# Polar metabolites in young cynomolgus macaque large intestine (positive ion mode)

Samples of large intestine were taken from several colon segments of young cynomolgus macaques (Macaca fascicularis) aged about 3–4 years. The samples were snap-frozen and extracted in cold methanol. Hydrophilic metabolites were profiled by untargeted HILIC liquid chromatography–mass spectrometry in positive ion mode, with values averaged across segments for each animal. The samples come from a study of colon ageing that also examines tryptophan metabolism, including serotonin made by gut enterochromaffin cells.

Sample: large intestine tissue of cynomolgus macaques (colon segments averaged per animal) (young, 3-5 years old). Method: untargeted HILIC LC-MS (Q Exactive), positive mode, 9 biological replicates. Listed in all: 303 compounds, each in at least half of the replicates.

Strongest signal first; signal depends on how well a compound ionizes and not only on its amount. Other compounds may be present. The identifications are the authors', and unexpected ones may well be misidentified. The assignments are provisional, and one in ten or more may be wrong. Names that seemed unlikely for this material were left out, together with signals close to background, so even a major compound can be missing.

Choline; Betaine; 3-Guanidinopropionic acid or Creatine; CAR 2:0; Glycerophosphocholine; Histamine; Carnitine; Creatinine; Hypoxanthine; CAR 4:0; PC 34:2 or PE 37:2; CAR 3:0; PC 36:4; LPC 16:0; PE 37:1 or PC 34:1; Methylhistidine; Deoxycarnitine or Acetylcholine; PC 36:3.
Inosine; Proline; PC 36:2; Glutamine; CAR 5:0; Glutathione; PC 38:4; PC 38:5; Deoxyguanosine or Adenosine; LPC 18:0; Leucine; Taurine; LPC 18:1; Serotonin; 1-Methylnicotinamide; Phenylalanine; AMP; Arginine.
Histidine; Isoleucine; CAR 6:0; Thiamine; 3-Methylhistamine; PC 32:1 or PE 35:1; LPC 18:2; Ascorbic acid or Glucuronolactone; Phosphoethanolamine; PC 34:3; PC 38:6; beta-Alanine or Alanine or Sarcosine; PC 36:1; CAR 4:0;OH; Pantothenic acid; PC P-36:4; Glycerophosphoethanolamine; PC P-18:1/20:3 or PC P-16:0/22:4.
ADMA; Valine; Picolinic acid; Lysine or 3,6-Diaminohexanoic acid or 3,5-Diaminohexanoic acid; Adenine; Aspartic acid; CAR 16:0; LPC 20:4; PC 36:5; PE P-38:5; LPE 18:1; N1-Acetylspermidine; Urobilin; PE P-38:4; SM 18:1;O2/16:0; LPE 18:0 or LPC 15:0; PC 40:6; Glycerol 2-phosphate.
PC 35:4 or PE 38:4; Urocanic acid; PC 32:0; PC 40:5; PE 36:2 or PC 33:2; PC P-16:0/22:5 or PC P-18:1/20:4; Citrulline; Homoserine or Threonine or Allothreonine; Methionine; Trimethylamine N-oxide; CAR 18:1; PE 38:2 or PC 35:2; PC 33:1 or PE 36:1; Guanosine; PC P-34:1 or PC O-34:2; Gly-Gly or Asparagine or 3-Ureidopropionic acid; PE 35:2 or PC 32:2; Carnosine or His-Ala or Ala-His.
CAR 18:0; LPE 16:0; Tryptophan; Serine; PC 40:7; CAR 7:0; LPE O-16:1; PE 38:5 or PC 35:5; Glycine; Betaine aldehyde; 5'-Methylthioadenosine; PC P-34:0 or PC O-34:1; Pipecolic acid; Glutathione disulfide; PC 40:4; LPE 20:4; Hypotaurine; LPC 17:0 or LPE 20:0.
CDP-choline; Val-Lys or Lys-Val; PE 36:4; CAR 14:0; Ophthalmic acid; N-Acetylputrescine; GMP or Cyclic pyranopterin monophosphate or dGMP; PC 37:4 or PE 40:4; PE P-38:6; 3-Hydroxyisovalerylcarnitine; PE 38:1 or PC 35:1; Hydrocinnamic acid; CAR 12:0; PC 40:8; LPC O-16:1; LPC 18:3; PC 34:4; PC 30:0.
CAR 18:2; LPE 18:2; UDP-N-acetylgalactosamine; CAR 16:1; CAR 8:0; PE 34:1; LPC O-18:0; PC 38:7; 2-Aminoadipic acid or N-Methylglutamic acid; 3-Hydroxy-N6,N6,N6-trimethyllysine; PE 38:6 or PC 35:6; CAR 5:1; PC 37:5 or PE 40:5; Aminobenzoic acid or Trigonelline; Ornithine; LPC O-18:1; CAR 10:0; Cadaverine.
Guanidoacetic acid; 5-Aminoimidazole ribonucleotide; PE 40:6 or PC 37:6; Tyrosine; CDP-ethanolamine; PC P-32:0; CAR 20:1; Ergothioneine; 1-Methyladenosine; PC P-38:6; UMP; LPC 20:1; CAR 17:0; LPC 22:4; PC P-36:5; NAD+; 4-Guanidinobutanoic acid; Ala-Glu or gamma-Glutamylalanine or Glu-Ala.
LPC 20:2; CAR 13:0; PE 40:7; Hercynine; CAR 6:0;OH; LPC 22:5; Kynurenine; CAR 10:0;OH; 7-Methylguanine; S-Adenosylhomocysteine; CAR 9:0; Deoxyinosine; gamma-Glu-Glu or Glu-Glu; Oleamide; LPE O-18:0; CAR 8:0;OH; Asp-Gly; Tyr-Gly or Gly-Tyr.
Gly-Val or N-Acetylornithine; LPC 17:1 or LPE 20:1; Gln-Glu or Glu-Gln; CAR 16:0;OH; Cystathionine or Cys-Thr or Thr-Cys; Ala-Ala; Methylimidazoleacetic acid; Anserine; Phytosphingosine; Leu-Gly; CMP-N-acetylneuraminic acid; Sphingosine; LPE 20:3; Ile-His or Leu-His; gamma-Glu-Cys or Glu-Cys or Cys-Glu; Cholesterol or Lathosterol; LPE 22:4; LPS 18:1.
LPC O-18:2; Pro-Asn or Asn-Pro; Nicotinamide riboside; N-Acetylaspartylglutamic acid; LPC 22:6; CAR 20:2; Oxypurinol or Xanthine; ADP-ribose; Glycerophosphoinositol; Cytarabine or Cytidine; N-Stearoyl tyrosine or CAR 20:4; Deoxycytidine; Pro-Gln or Gln-Pro; Arg-Ser or Ser-Arg; Pro-Asp or Asp-Pro; CAR 22:1; LPS; Ala-Lys or Lys-Ala.
Glycochenodeoxycholic acid or Glycoursodeoxycholic acid; Cer 18:1;O2/16:0; LPE O-16:0; CAR 14:0;OH; CAR 3:0;DC; N-Acetylserotonin; Ile-Ser or Leu-Ser; LPC 19:0 or LPE 22:0; Uracil; Leu-Glu; Ala-Gln or gamma-Glutamylalanine; Thr-Thr; Val-Gly; Methionine sulfoxide; Phe-Lys or Lys-Phe; Carcinine; Palmitamide; CMP-N-glycoloylneuraminic acid.
LPG 16:0; Ile-Thr or Thr-Leu or Leu-Thr or Thr-Ile; Pro-Gly; CAR 10:1; N-Formylkynurenine; Sphinganine; Oleoyl ethanolamide; Thr-Ser; Ala-Pro; 1-(beta-D-Ribofuranosyl)-1,4-dihydronicotinamide; Ile-Ala or Leu-Ala or Ala-Ile or Ala-Leu; Arg-Phe or Phe-Arg; Ser-Ser; Leu-Val or Val-Leu or Ile-Val or Val-Ile; LPC 19:1 or LPE 22:1; Taurochenodeoxycholic acid; Cysteine-glutathione disulfide; 5-Aminopentanamide.
Butyrylglycine or Isobutyrylglycine; LPE 18:3; Glu-Asp or Asp-Glu; His-Leu or His-Ile; LPE 15:0; Lys-Ser or Ser-Lys; Riboflavin; S-(1,2-Dicarboxyethyl)glutathione; Gly-Lys or Lys-Gly; Imidazoleacetic acid; Pro-Ser; Thr-Glu; Gln-Gln; GDP-glucose or GDP-mannose; LPE 20:2; Leu-Ile or Leu-Leu or Ile-Ile or Ile-Leu; N-Acetylhistidine; Gln-Thr.
Muramic acid; Ser-Gln; Glycocholic acid; ADP-glucose or GDP-fucose; Asn-Ser or Ser-Asn; Ala-Tyr; Succinylcarnitine; Asn-Glu; Thr-Gln; Thr-Asn; Glu-Leu or Glu-Ile; Leu-Pro or Ile-Pro or Pro-Ile or Pro-Leu; UDP; Pro-Thr or Thr-Pro; Leu-Phe or Phe-Ile or Ile-Phe or Phe-Leu; Gln-Asp or Glu-Asn or Asp-Gln; LPC 22:3; gamma-Glu-Leu or gamma-Glu-Ile or Gln-Ile or Gln-Leu.
Glu-Thr; Ser-Gly; Ala-Phe or N-Acetyl-5-methoxykynuramine or Phe-Ala; N-Acetyltryptophan; Pro-Lys or Lys-Pro; Pro-Glu or Glu-Pro; Xanthosine; Met-Gly or Gly-Met; Gly-Ser; LPI 18:0; LPC 22:2; Leu-Lys or Lys-Leu or Ile-Lys or Lys-Ile; Met-Glu or Glu-Met; Glu-Phe or Phe-Glu; Leu-Arg or Arg-Ile or Ile-Arg or Arg-Leu.

The top of the list is held by choline, betaine, creatine, glycerophosphocholine, acetylcarnitine and carnitine, which are typical osmolytes and energy metabolites of mucosal tissue. Histamine and serotonin rank high, in line with the mast cells and enterochromaffin cells of the colonic wall. Urobilin, a bilirubin breakdown product formed by gut bacteria, is also detected, which suggests some contribution from luminal contents.